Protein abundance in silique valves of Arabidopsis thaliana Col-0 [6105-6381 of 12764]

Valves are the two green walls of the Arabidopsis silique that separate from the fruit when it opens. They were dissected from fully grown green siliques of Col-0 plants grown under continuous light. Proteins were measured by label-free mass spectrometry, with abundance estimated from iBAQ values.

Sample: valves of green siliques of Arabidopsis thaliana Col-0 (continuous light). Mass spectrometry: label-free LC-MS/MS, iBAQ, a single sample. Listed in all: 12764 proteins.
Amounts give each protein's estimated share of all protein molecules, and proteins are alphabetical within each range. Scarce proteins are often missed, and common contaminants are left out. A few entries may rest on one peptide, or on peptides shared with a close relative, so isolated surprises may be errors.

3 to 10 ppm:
ABI1 (Protein phosphatase 2C 56) [P49597]; ABI2 (Protein phosphatase 2C 77) [O04719]; ACP3 (Acyl carrier protein 3, chloroplastic) [P25702]; ACS12 (Probable aminotransferase ACS12) [Q8GYY0]; AHK3 (Histidine kinase 3) [Q9C5U1]; AHL1 (AT-hook motif nuclear-localized protein 1) [Q8VYJ2]; AHL3 (AT-hook motif nuclear-localized protein 3) [Q9SB31]; AHP2 (Histidine-containing phosphotransfer protein 2) [Q9ZNV8]; ARC5 (Dynamin-like protein ARC5) [Q84N64]; ASIL1 (Trihelix transcription factor ASIL1) [Q9SYG2]; At1g01730 (T1N6.14 protein) [AT1G01730]; At1g02960 (Kinetochore protein) [AT1G02960]; At1g04800 (At1g04800) [AT1G04800]; At1g05320 (Uncharacterized protein At1g05320) [AT1G05320]; At1g06050 (Protein ENHANCED DISEASE RESISTANCE 2 C-terminal domain-containing protein) [AT1G06050]; At1g07310 (Calcium-dependent lipid-binding (CaLB domain) family protein) [AT1G07310]; At1g08940 (Phosphoglycerate mutase-like protein AT74H) [O04035]; At1g09794 (Cx9C motif-containing protein 4) [AT1G09794]; At1g10850 (Receptor-kinase isolog) [AT1G10850]; At1g11330 (G-type lectin S-receptor-like serine/threonine-protein kinase At1g11330) [Q9SXB8]; At1g12200 (Flavin-containing monooxygenase FMO GS-OX-like 2) [Q9FWW9].
At1g12460 (Probable LRR receptor-like serine/threonine-protein kinase At1g12460) [C0LGE4]; At1g14910 (Putative clathrin assembly protein At1g14910) [P94017]; At1g18440 (Peptidyl-tRNA hydrolase, chloroplastic) [Q8GW64]; At1g19240 (T29M8.11) [AT1G19240]; At1g19320 (Pathogenesis-related thaumatin superfamily protein) [AT1G19320]; At1g20370 (F14O10.3 protein) [AT1G20370]; At1g22850 ((thale cress) hypothetical protein) [AT1G22850]; AT1G25260; At1g26460 (Pentatricopeptide repeat-containing protein At1g26460, mitochondrial) [Q9FZD1]; At1g27150 (T7N9.21) [AT1G27150]; At1g30440 (BTB/POZ domain-containing protein At1g30440) [Q9S9Q9]; At1g31410 (Uncharacterized protein At1g31410) [AT1G31410]; At1g32730 (Electron carrier/iron ion-binding protein) [AT1G32730]; At1g33610 (Uncharacterized protein) [AT1G33610]; At1g35220 (FAM91 carboxy-terminus protein) [AT1G35220]; At1g44770 (At1g44770) [AT1G44770]; At1g44960 (SNARE associated Golgi protein family) [AT1G44960]; At1g48650 (DExH-box ATP-dependent RNA helicase DExH3) [F4HYJ7]; At1g48950 (Uncharacterized protein) [AT1G48950]; At1g54610 (Probable serine/threonine-protein kinase At1g54610) [Q9ZVM9]; At1g56145 (non-specific serine/threonine protein kinase) [AT1G56145].
At1g62210 ((thale cress) hypothetical protein) [AT1G62210]; At1g62850 (Class I peptide chain release factor) [AT1G62850]; At1g65220 (W2 domain-containing protein) [AT1G65220]; At1g67325 (RanBP2-type zinc finger protein At1g67325) [Q8GZ43]; At1g68220 (Aerobic coproporphyrinogen-III oxidase (DUF1218)) [AT1G68220]; At1g71780 (WD repeat protein) [AT1G71780]; At1g72020 (TonB-dependent heme receptor A) [AT1G72020]; At1g72340 (Translation initiation factor eIF2B subunit alpha) [AT1G72340]; At1g73200 (SMP-LTD domain-containing protein) [AT1G73200]; At1g76065 (LYR motif-containing protein 2) [AT1G76065]; At1g76870 ((thale cress) hypothetical protein) [AT1G76870]; At1g80630 ((thale cress) hypothetical protein) [AT1G80630]; At2g01070 (Lung seven transmembrane receptor family protein) [AT2G01070]; At2g03810 (Uncharacterized protein At2g03810) [AT2G03810]; At2g04650 (Uncharacterized protein) [AT2G04650]; At2g10950 (BSD domain-containing protein) [AT2G10950]; At2g16760 (Calcium-dependent phosphotriesterase superfamily protein) [AT2G16760]; AT2G17930; At2g25270 (Uncharacterized protein At2g25270) [AT2G25270]; At2g30105 (LRR repeats and ubiquitin-like domain-containing protein At2g30105) [P0C895]; At2g33585 (Subtilisin-like protease) [AT2G33585].
At2g34930 (Disease resistance family protein / LRR family protein) [AT2G34930]; At2g35736 (Uncharacterized protein) [AT2G35736]; At2g35800 (EF-hand domain-containing protein) [AT2G35800]; At2g39190 (ABC1 atypical kinase-like domain-containing protein) [AT2G39190]; At2g40280 (Probable methyltransferase PMT23) [Q9SIZ3]; At2g40800 ((thale cress) hypothetical protein) [AT2G40800]; At2g42230 (TBCC domain-containing protein 1) [AT2G42230]; At2g44710 (RNA-binding (RRM/RBD/RNP motifs) family protein) [AT2G44710]; At2g46560 (Uncharacterized protein At2g46560) [AT2G46560]; At2g46900 (AT2G46900 protein) [AT2G46900]; At3g02710 (ARM repeat superfamily protein) [AT3G02710]; At3g04200 (Germin-like protein subfamily 1 member 6) [Q9M8X6]; At3g05760 (AT3g05760/F10A16_5) [AT3G05760]; At3g06270 (Probable protein phosphatase 2C 35) [Q7XJ53]; AT3G06670; At3g07670 (Rubisco methyltransferase family protein) [AT3G07670]; At3g09470 (UNC93-like protein 3) [Q94AA1]; At3g12760 (Defective in cullin neddylation protein) [AT3G12760]; At3g15410 (Leucine-rich repeat (LRR) family protein) [AT3G15410]; At3g15590 (Pentatricopeptide repeat-containing protein At3g15590, mitochondrial) [Q9LRP6]; At3g15900 ((thale cress) hypothetical protein) [AT3G15900].
At3g16200 (DNA-directed RNA polymerase subunit beta) [AT3G16200]; At3g17300 ((thale cress) hypothetical protein) [AT3G17300]; At3g17365 (S-adenosyl-L-methionine-dependent methyltransferases superfamily protein) [AT3G17365]; At3g17420 (Probable receptor-like protein kinase At3g17420) [Q9LRP3]; At3g17430 (Probable sugar phosphate/phosphate translocator At3g17430) [Q9LRP2]; At3g22520 (DUF7081 domain-containing protein) [AT3G22520]; At3g28670 (At3g28670) [AT3G28670]; At3g28700 (Protein arginine methyltransferase NDUFAF7) [AT3G28700]; At3g45310 (Thiol protease aleurain-like) [Q8RWQ9]; At3g54130 (Ataxin-3 homolog) [Q9M391]; At3g56120 (tRNA (guanine(37)-N(1))-methyltransferase 1) [Q93YU6]; At3g56880 ((thale cress) hypothetical protein) [AT3G56880]; At3g60910 (S-adenosyl-L-methionine-dependent methyltransferases superfamily protein) [AT3G60910]; At3g61480 (Quinoprotein amine dehydrogenase, beta chain-like RIC1-like guanyl-nucleotide exchange factor) [AT3G61480]; At4g01330 (non-specific serine/threonine protein kinase) [AT4G01330]; At4g01650 (Polyketide cyclase / dehydrase and lipid transport protein) [AT4G01650]; At4g02725 (At4g02725) [AT4G02725]; At4g03150 (Uncharacterized protein) [AT4G03150]; At4g09580 (Uncharacterized membrane protein At4g09580) [Q8L586]; At4g10730 (Uncharacterized protein AT4g10730) [AT4G10730]; At4g11800 (Uncharacterized protein AT4g11800) [AT4G11800].
At4g13150 (Transmembrane protein) [AT4G13150]; At4g13270 (Uncharacterized protein AT4g13270) [AT4G13270]; At4g15790 (Uncharacterized protein) [AT4G15790]; At4g28100 (Uncharacterized GPI-anchored protein At4g28100) [Q9SUC9]; At4g30100 (P-loop containing nucleoside triphosphate hydrolases superfamily protein) [AT4G30100]; At4g30750 (AT4g30750/T10C21_100) [AT4G30750]; At4g31360 (Uncharacterized protein AT4g31360) [AT4G31360]; At4g33400 (Dem-like protein) [AT4G33400]; At4g35750 (AT4G35750 protein) [AT4G35750]; At4g38370 (Phosphoglycerate mutase family protein) [AT4G38370]; At4g39420 (Spatacsin carboxy-terminus protein) [AT4G39420]; At4g39880 (Large ribosomal subunit protein uL23m) [AT4G39880]; At5g01460 (LIMR family protein At5g01460) [Q9M028]; At5g02740 (Uncharacterized protein At5g02740) [AT5G02740]; At5g06770 (Zinc finger CCCH domain-containing protein 52) [Q9FG30]; At5g10020 (Probable inactive receptor kinase At5g10020) [Q0WR59]; At5g11020 (Protein kinase superfamily protein) [AT5G11020]; At5g15610 (Uncharacterized protein At5g15610) [AT5G15610]; At5g15680 ((thale cress) hypothetical protein) [AT5G15680]; At5g18430 (GDSL esterase/lipase At5g18430) [Q5PNZ0]; At5g22480 (Zinc finger ZPR1-type domain-containing protein) [AT5G22480].
At5g27560 (DUF1995 domain protein, putative (DUF1995)) [AT5G27560]; At5g35200 (Putative clathrin assembly protein At5g35200) [Q9LHS0]; At5g36290 (GDT1-like protein 3) [Q93Y38]; At5g37540 (Peptidase A1 domain-containing protein) [AT5G37540]; At5g38890 (At5g38890) [AT5G38890]; At5g42720 (Beta-1,3-glucanase-like protein) [AT5G42720]; At5g46850 (Phosphatidylinositol-glycan biosynthesis class X-like protein) [AT5G46850]; AT5G46950; At5g48840 (Pantoate--beta-alanine ligase) [Q9FKB3]; At5g52180 (Dbj|BAA83359.1) [AT5G52180]; At5g57120 (Srp40 C-terminal domain-containing protein) [AT5G57120]; At5g63670 (Transcription elongation factor SPT4 homolog 2) [Q94C60]; At5g64790 (glucan endo-1,3-beta-D-glucosidase) [AT5G64790]; At5g65250 (Transmembrane protein) [AT5G65250]; ATG8D (Autophagy-related protein 8d) [Q9SL04]; ATL33 (RING-H2 finger protein ATL33) [O80927]; ATMAP4K [AT1G53165]; ATXR3 (Histone-lysine N-methyltransferase ATXR3) [O23372]; AUX1 (Auxin transporter protein 1) [Q96247]; B'DELTA (Serine/threonine protein phosphatase 2A 55 kDa regulatory subunit B' delta isoform) [Q9ZQY6]; BBR (E3 ubiquitin ligase BIG BROTHER-related) [Q9LT17].
BCAT1 (Branched-chain-amino-acid aminotransferase 1, mitochondrial) [Q93Y32]; BGAL17 (Beta-galactosidase 17) [Q93Z24]; BGAL3 (Beta-galactosidase 3) [Q9SCV9]; BRI1 (Protein BRASSINOSTEROID INSENSITIVE 1) [O22476]; BRM (ATP-dependent helicase BRM) [Q6EVK6]; CABIN1 (Calcineurin-binding protein 1) [F4JV59]; CAT9 (Cationic amino acid transporter 9, chloroplastic) [Q9C5D6]; CBSX6 (CBS domain-containing protein CBSX6) [Q8GZA4]; CDC73 (Protein CDC73 homolog) [Q9LJ87]; CESA4 (Cellulose synthase A catalytic subunit 4 [UDP-forming]) [Q84JA6]; CID3 (Polyadenylate-binding protein-interacting protein 3) [Q8L793]; CLPS3 (Protein CLP1 homolog) [Q9SR06]; CM1 (Chorismate mutase 1, chloroplastic) [P42738]; CML24 (Calcium-binding protein CML24) [P25070]; COPT5 (Copper transporter 5) [Q93VM8]; CPK6 (Calcium-dependent protein kinase 6) [Q38872]; CPK9 (Calcium-dependent protein kinase 9) [Q38868]; CPN10-1 (10 kDa chaperonin 1, chloroplastic) [Q9M1C2]; CYP57 (Peptidyl-prolyl cis-trans isomerase CYP57) [Q6Q152]; CYP702A2 [AT4G15300]; CYP71A22 (Cytochrome P450 71A22) [Q9STL1].
CYP71B34 (Cytochrome P450 71B34) [Q9LIP6]; CYSTM12 (Protein CYSTEINE-RICH TRANSMEMBRANE MODULE 12) [Q6NN03]; DCAF1 (DDB1- and CUL4-associated factor homolog 1) [Q9M086]; DELTA-ADR (AP-3 complex subunit delta) [Q9C744]; DPMS1 (Dolichol-phosphate mannosyltransferase subunit 1) [Q9LM93]; DTX37 (Protein DETOXIFICATION 37) [O80695]; ELC (Protein ELC) [Q9LHG8]; EML (Embryogenesis-like protein) [Q9M9H3]; EML1 (Protein EMSY-LIKE 1) [Q9C7C4]; ERD6 (Sugar transporter ERD6) [O04036]; ESD4 (Ubiquitin-like-specific protease ESD4) [Q94F30]; ESK1 (Xylan O-acetyltransferase 1) [Q9LY46]; ESP1 [AT1G73840]; FAD2 (Delta(12)-fatty-acid desaturase) [P46313]; FAD7 (sn-2 acyl-lipid omega-3 desaturase (ferredoxin), chloroplastic) [P46310]; FATA2 (Oleoyl-acyl carrier protein thioesterase 2, chloroplastic) [Q9SV64]; FEY (Dehydrogenase/reductase SDR family member FEY) [F4JJR8]; GPAT9 (Glycerol-3-phosphate acyltransferase 9) [Q8GWG0]; GPT [AT2G41490]; GPX7 (Putative glutathione peroxidase 7, chloroplastic) [Q9SZ54]; GRP3 (Glycine-rich protein 3) [Q9SL15].
GT6 (Glycosyltransferase 6) [Q9SZG1]; GTG2 (GPCR-type G protein 2) [Q0WQG8]; HCC2 (Protein SCO1 homolog 2, mitochondrial) [Q8LAL0]; HOS1 (E3 ubiquitin-protein ligase HOS1) [Q84JU6]; IMK2 (Probably inactive leucine-rich repeat receptor-like protein kinase IMK2) [Q9SCT4]; IP5P3 (Type IV inositol polyphosphate 5-phosphatase 3) [Q8H0Z6]; IPS2 (Inositol-3-phosphate synthase isozyme 2) [Q38862]; IRX14 (Beta-1,4-xylosyltransferase IRX14) [Q8L707]; KINUA (Kinesin-like protein KIN-UA) [Q9FZ06]; KLCR2 (Protein KINESIN LIGHT CHAIN-RELATED 2) [Q9LII8]; L2HGDH (L-2-hydroxyglutarate dehydrogenase, mitochondrial) [Q9LES4]; LAC10 (Laccase-10) [Q6ID18]; LCB2a (Long chain base biosynthesis protein 2a) [Q9LSZ9]; MAN7 (Mannan endo-1,4-beta-mannosidase 7) [Q9FJZ3]; MDC12.19 (Protein GET4) [Q6GKV1]; MED18 (Mediator of RNA polymerase II transcription subunit 18) [Q9SJZ6]; MES17 (Methylesterase 17) [Q9SG92]; MORF5 (Multiple organellar RNA editing factor 5, chloroplastic/mitochondrial) [Q9C7Y2]; MPK7 (Mitogen-activated protein kinase 7) [Q39027]; MRL1 (Pentatricopeptide repeat-containing protein MRL1, chloroplastic) [Q0WLC6]; MRPL11 [AT4G35490].
MSI5 (WD-40 repeat-containing protein MSI5) [Q9SU78]; MSL6 (Mechanosensitive ion channel protein 6) [Q9SYM1]; MVP1 (Inactive GDSL esterase/lipase-like protein 25) [Q7XA74]; MYOB1 (Myosin-binding protein 1) [F4HXQ7]; ndhT (NAD(P)H-quinone oxidoreductase subunit T, chloroplastic) [Q9SMS0]; NIFU3 (NifU-like protein 3, chloroplastic) [Q84RQ7]; NPF3.1 (Protein NRT1/ PTR FAMILY 3.1) [Q9SX20]; NRP2 (NAP1-related protein 2) [Q8LC68]; NUDT25 (Nudix hydrolase 25) [Q9C6Z2]; NUP50B (Nuclear pore complex protein NUP50B) [Q9LW88]; OFUT31 (O-fucosyltransferase 31) [Q7Y030]; OTU4 (OVARIAN TUMOR DOMAIN-containing deubiquitinating enzyme 4) [Q8LBZ4]; PAB7 (Polyadenylate-binding protein 7) [Q9ZQA8]; PAE6 (Pectin acetylesterase 6) [Q84JS1]; PAH1 (Phosphatidate phosphatase PAH1) [Q9SF47]; PAI2 (N-(5'-phosphoribosyl)anthranilate isomerase 2, chloroplastic) [Q42527]; PBL1 (Probable serine/threonine-protein kinase PBL1) [Q8H186]; PCO5 (Plant cysteine oxidase 5) [Q9LXT4]; PEX1 (Peroxisomal ATPase PEX1) [Q9FNP1]; PEX19-2 (Peroxisome biogenesis protein 19-2) [Q94EI3]; PGL1 (Probable 6-phosphogluconolactonase 1) [Q9LMX8].
PHYE (Phytochrome E) [P42498]; PIRL1 (Plant intracellular Ras-group-related LRR protein 1) [Q9FFJ3]; PME2 (Pectinesterase 2) [Q42534]; PP2C42 (Probable protein phosphatase 2C 42) [Q0V7V2]; PPX1 (Serine/threonine-protein phosphatase PP-X isozyme 1) [P48529]; PRP31 (U4/U6 small nuclear ribonucleoprotein Prp31 homolog) [Q8RXN6]; PTST (Protein PTST homolog 3, chloroplastic) [F4KFB3]; RABA2D (Ras-related protein RABA2d) [Q9FIF9]; RABF2A (Ras-related protein RABF2a) [P31582]; RBOHD (Respiratory burst oxidase homolog protein D) [Q9FIJ0]; RIN4 (RPM1-interacting protein 4) [Q8GYN5]; RPL26B (Large ribosomal subunit protein uL24y) [Q9FJX2]; rpoC2 (DNA-directed RNA polymerase subunit beta'') [P56764]; RPOT2 (DNA-directed RNA polymerase 2, chloroplastic/mitochondrial) [Q9LFV6]; RPP5 (Disease resistance protein RPP5) [F4JNB7]; RPS10 (Small ribosomal subunit protein uS10m) [P42797]; SAP11 (Zinc finger AN1 and C2H2 domain-containing stress-associated protein 11) [Q8VZ42]; SBT3.12 (Subtilisin-like protease SBT3.12) [F4JJH5]; SBT3.5 (Subtilisin-like protease SBT3.5) [Q9MAP7]; SCYL2B (SCY1-like protein 2 B) [Q9C9H8]; SDC (Serine decarboxylase) [Q9MA74].
SDH3-1 [AT5G09600]; SMG7 (Nonsense-mediated mRNA decay factor SMG7) [A9QM73]; SMT3 (24-methylenesterol C-methyltransferase 3) [Q94JS4]; SPPL1 (Signal peptide peptidase-like 1) [Q93Z32]; TATC (Sec-independent protein translocase protein TATC, chloroplastic) [Q9SJV5]; TCP8 (Transcription factor TCP8) [Q9C518]; TGA2 (Transcription factor TGA2) [P43273]; TGA6 (Transcription factor TGA6) [Q39140]; TMK1 (Receptor protein kinase TMK1) [P43298]; TOL5 (TOM1-like protein 5) [Q9FFQ0]; TOP1A (DNA topoisomerase 1 alpha) [P30181]; TOPP4 (Serine/threonine-protein phosphatase PP1 isozyme 4) [P48484]; TPR1 (Topless-related protein 1) [Q0WV90]; TRM112A (Multifunctional methyltransferase subunit TRM112 homolog A) [Q8LFJ5]; UBC16 (Probable ubiquitin-conjugating enzyme E2 16) [Q9FWT2]; UNI (Disease resistance protein UNI) [Q940K0]; UPF2 (Regulator of nonsense transcripts UPF2) [F4IUX6]; UPF3 (Regulator of nonsense transcripts UPF3) [Q9FVW4]; UPL1 (E3 ubiquitin-protein ligase UPL1) [Q8GY23]; URT1 (UTP:RNA uridylyltransferase 1) [O64642]; UXS4 (UDP-glucuronic acid decarboxylase 4) [Q8S8T4].
VPS15 (Serine/threonine-protein kinase VPS15) [Q9M0E5]; VPS36 (Vacuolar protein sorting-associated protein 36) [Q9FF81]; WIT2 (WPP domain-interacting tail-anchored protein 2) [A8MQR0]; XPT (Xylulose 5-phosphate/phosphate translocator, chloroplastic) [Q9LF61].